# TG 17:0_18:0_18:1

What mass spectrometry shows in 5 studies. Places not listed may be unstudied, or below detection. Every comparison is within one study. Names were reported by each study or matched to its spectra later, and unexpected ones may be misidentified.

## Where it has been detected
* blood plasma (Homo sapiens) — 2 studies
* OVCAR-8 cells (Homo sapiens) — 1 study
* liver (Mus musculus) — 1 study
* backfat (Sus scrofa) — 1 study